== CerP 18:1;O2/16:0 ==

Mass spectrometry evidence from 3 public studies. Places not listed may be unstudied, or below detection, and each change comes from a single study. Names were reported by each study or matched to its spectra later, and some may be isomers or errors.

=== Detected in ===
- HCT116 cells (Homo sapiens) — 1 study
- 786-O xenograft tumor (Homo sapiens with Mus musculus) — 1 study
- SW1990 cells (Homo sapiens) — 1 study

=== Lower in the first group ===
- ECI2 overexpression vs negative control vector [human HCT116 colorectal cancer cells]: 1.6× (n=3)